# Metabolites in Rhizopus microsporus var. rhizopodiformis culture supernatant after 48 h (HILIC LC-MS)

Rhizopus microsporus var. rhizopodiformis is a mucoralean fungus that was found enriched in the gut mycobiota of people with metabolic dysfunction-associated steatotic liver disease (MASLD). The fungus was grown in liquid culture for 48 hours, and the cell-free supernatant was extracted with methanol and surveyed by untargeted hydrophilic-interaction LC-MS. The study proposed that fungal products released into the medium, in particular the linoleic acid oxidation product 13(S)-HODE, contribute to liver fat accumulation.

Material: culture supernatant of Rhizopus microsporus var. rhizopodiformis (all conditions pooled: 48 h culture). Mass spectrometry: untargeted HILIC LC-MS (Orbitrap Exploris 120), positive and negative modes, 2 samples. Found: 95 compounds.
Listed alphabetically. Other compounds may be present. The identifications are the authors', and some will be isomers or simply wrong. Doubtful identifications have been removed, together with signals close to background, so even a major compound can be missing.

metabolite	seen_in
13-HODE	1/2
2-Hydroxyisocaproic acid	1/2
5'-Methylthioadenosine	2/2
9-HODE	1/2
Ala-Asp	2/2
Ala-Glu	1/2
Ala-His	2/2
Ala-Met	1/2
Ala-Pro	2/2
Ala-Trp	1/2
Ala-Tyr	1/2
Alanine	2/2
Arg-Asp	2/2
Arg-Glu	1/2
Arg-Phe	2/2
Arg-Pro	2/2
Asp-Arg	2/2
Asp-Leu	1/2
Asp-Pro	2/2
Asp-Val	1/2
Biotin	2/2
Creatine	2/2
Cyclo(Ala-Pro)	2/2
Cyclo(Leu-Pro)	2/2
Cyclo(Phe-Pro)	2/2
Cyclo(Pro-Val)	2/2
Cytidine	2/2
Cytosine	2/2
Deoxyadenosine	1/2
Deoxyuridine	1/2
Fumaric acid	1/2
GABA	2/2
Galactose	2/2
Glucosamine	1/2
Glycerophosphocholine	2/2
Guanosine	2/2
Leu-Phe	2/2
Leu-Thr	1/2
Lys-His	1/2
Lys-Phe	1/2
Lys-Tyr	2/2
Met-Glu	2/2
Met-Gly	2/2
Met-Lys	1/2
Met-Pro	2/2
Met-Ser	2/2
Met-Tyr	2/2
Met-Val	2/2
Methionine	1/2
N-Acetylglucosamine	2/2
N-Acetylglucosamine 1-phosphate	2/2
Phe-Gln	2/2
Phe-Glu	2/2
Phe-Gly	1/2
Phe-Lys	2/2
Phe-Phe	1/2
Phe-Thr	2/2
Pro-Asn	1/2
Pro-Glu	1/2
Pro-Pro	2/2
Pyridoxine	1/2
Pyroglutamic acid	2/2
S-Adenosylhomocysteine	1/2
Ser-Asn	2/2
Ser-Asp	1/2
Ser-Glu	1/2
Ser-Lys	1/2
Ser-Ser	2/2
Ser-Tyr	1/2
Thr-Asn	2/2
Thr-Gln	2/2
Thr-Leu	2/2
Thr-Met	1/2
Thr-Ser	1/2
Thr-Tyr	2/2
Thymine	1/2
Trp-Glu	2/2
Trp-Gly	2/2
Trp-Leu	2/2
Trp-Ser	1/2
Trp-Thr	1/2
Trp-Tyr	2/2
Trp-Val	2/2
Tryptophan	2/2
Tyr-Gly	2/2
Tyr-Lys	1/2
Tyr-Met	1/2
Tyr-Trp	1/2
Tyr-Tyr	2/2
Val-Asn	2/2
Val-Gly	1/2
Val-His	1/2
Val-Ile	1/2
Val-Tyr	2/2
Xanthosine	2/2

Most identified compounds are short linear dipeptides and cyclic dipeptides such as cyclo(Leu-Pro) and cyclo(Phe-Pro), together with free amino acids, nucleosides and nucleobases. These would fit a peptone-rich medium partly digested by fungal proteases, but unless compared with uninoculated medium, secreted products cannot be told apart from leftover medium components. Both 13-HODE and 9-HODE, oxidized forms of linoleic acid, were detected.